**TG 16:0_36:6**

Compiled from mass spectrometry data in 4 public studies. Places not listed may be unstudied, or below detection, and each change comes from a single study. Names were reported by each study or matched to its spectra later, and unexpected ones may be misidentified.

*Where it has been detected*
- 786-O xenograft tumor (Homo sapiens with Mus musculus); 1 study
- blood serum (Homo sapiens); 1 study
- blood plasma (Homo sapiens); 1 study
- breast cancer cell lines (Homo sapiens); 1 study

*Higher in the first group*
- 6 months after COVID-19 hospitalization vs healthy controls — EDTA blood plasma of adults — 1.8x (n=28)